## Phosphorylated metabolites and pantothenic acid detected in Mycobacterium tuberculosis cell extracts by ion-pairing LC-MS

Mycobacterium tuberculosis cells, both wild type and a strain in which the aspartate aminotransferase Rv3722c can be switched off with anhydrotetracycline (ATC), were grown in several liquid media. Cells were washed, extracted in cold acetonitrile, methanol and water, and analysed by ion-pairing reverse-phase LC-MS in negative mode, a method suited to phosphorylated compounds and organic acids. Rv3722c transfers amino groups between glutamate and aspartate, so it supplies aspartate-derived building blocks such as nucleotides and pantothenate.

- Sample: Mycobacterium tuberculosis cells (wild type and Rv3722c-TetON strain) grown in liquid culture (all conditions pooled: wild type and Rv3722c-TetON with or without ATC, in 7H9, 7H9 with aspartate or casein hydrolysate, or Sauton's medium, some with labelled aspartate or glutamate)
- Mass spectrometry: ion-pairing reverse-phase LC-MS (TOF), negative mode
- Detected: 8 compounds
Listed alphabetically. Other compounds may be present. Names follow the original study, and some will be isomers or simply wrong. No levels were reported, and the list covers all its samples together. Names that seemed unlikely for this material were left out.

- ADP
- AMP
- ATP
- GMP
- Hexose phosphate
- IMP
- Pantothenic acid
- UMP

The list is dominated by nucleotide mono-, di- and triphosphates (AMP, ADP, ATP, GMP, IMP, UMP), together with a hexose phosphate and pantothenic acid. Several of these, including the purine and pyrimidine nucleotides and pantothenate, draw on aspartate for their synthesis. The names come from samples of different strains and media considered together, so the page says nothing about how levels differ between conditions.